**Leaf metabolites of yacón (Smallanthus sonchifolius) at 180 versus 15 days after sprouting**

Clonal yacón plants grown in a German field from spring to autumn were sampled at the first well-expanded leaf 15 days after sprouting and again at 180 days, near the end of the growing season. Leaf extracts were compared by untargeted LC-MS in positive-ion mode. The late collection also saw cooler temperatures and lower solar radiation than the early one.

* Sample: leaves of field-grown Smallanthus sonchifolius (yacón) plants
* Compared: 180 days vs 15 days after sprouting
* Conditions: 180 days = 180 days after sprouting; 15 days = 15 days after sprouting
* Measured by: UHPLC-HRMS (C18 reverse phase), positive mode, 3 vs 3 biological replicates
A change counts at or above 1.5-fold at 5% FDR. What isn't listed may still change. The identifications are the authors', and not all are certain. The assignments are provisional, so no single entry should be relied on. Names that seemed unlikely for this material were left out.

Of 9 compounds compared, 5 were higher and none lower in “180 days” than in “15 days”.

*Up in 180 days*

| compound | fold | replicates agreeing |
| --- | --- | --- |
| Pentahydroxymethoxyflavone glycoside | 560x | 3/3 |
| 8beta-Epoxyangeloyloxy-9alpha-ethoxy-14-oxo-acanthospermolide | 13x | 3/3 |
| Uvedalin aldehyde | 3.9x | 3/3 |
| Longipilin acetate | 3.1x | 3/3 |
| Enhydrin | 1.5x | 3/3 |

Five compounds are higher in the late-season leaves. The largest rise is in a flavone glycoside that is barely detectable in the youngest leaves, so that fold is poorly determined. Several melampolide-type sesquiterpene lactones also rise, while enhydrin, the most intense of them, changes only modestly.